Metabolite changes between 7 and 10 days after flowering in grains of indica rice cultivar 9311

Developing grains of the field-grown indica rice cultivar 9311 were compared at 10 and 7 days after flowering. This window spans early endosperm development and the onset of reserve filling. Freeze-dried grain was extracted with aqueous methanol and analysed by reverse-phase LC-MS in positive mode.

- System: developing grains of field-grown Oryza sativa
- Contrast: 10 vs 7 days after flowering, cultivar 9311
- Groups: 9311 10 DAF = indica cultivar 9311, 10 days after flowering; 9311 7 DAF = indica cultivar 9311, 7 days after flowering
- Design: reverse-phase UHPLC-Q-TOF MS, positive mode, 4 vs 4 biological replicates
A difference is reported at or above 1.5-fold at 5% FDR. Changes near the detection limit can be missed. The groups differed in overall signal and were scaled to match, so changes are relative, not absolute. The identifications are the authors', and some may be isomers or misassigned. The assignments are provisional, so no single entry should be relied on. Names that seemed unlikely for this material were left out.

Of 53 compounds compared, 4 were higher and 12 lower in “9311 10 DAF” than in “9311 7 DAF”.

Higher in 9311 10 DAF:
- MG 18:2: 2.9-fold, 4/4 agree, q=4e-07
- LPC 14:0: 2.8-fold, 4/4 agree, q=2e-06
- 2-Aminoadipic acid: 1.9-fold, 4/4 agree, q=3e-06
- Carnitine: 1.7-fold, 4/4 agree, q=4e-06

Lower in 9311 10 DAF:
- Spermidine: 10-fold, 4/4 agree, q=0.0004
- Pipecolic acid: 3.7-fold, 4/4 agree, q=2e-05
- GABA: 2.3-fold, 4/4 agree, q=3e-06
- Cucurbic acid: 2.3-fold, 4/4 agree, q=8e-05
- Tryptophan: 1.8-fold, 4/4 agree, q=9e-06
- Methionine: 1.8-fold, 4/4 agree, q=1e-05
- Glu-Leu: 1.7-fold, 4/4 agree, q=0.003
- Guanosine: 1.7-fold, 4/4 agree, q=1e-05
- Serine: 1.7-fold, 4/4 agree, q=2e-05
- Argininosuccinic acid: 1.6-fold, 4/4 agree, q=3e-05
- Phytocassane B: 1.6-fold, 4/4 agree, q=0.008
- LPC 18:3: 1.6-fold, 4/4 agree, q=0.001

Most changes are decreases. Spermidine falls about tenfold, and pipecolic acid, GABA and several free amino acids also decline, in line with soluble nitrogen compounds being drawn into storage protein. A monoacylglycerol (18:2) and LPC 14:0 show the largest rises, nearly threefold.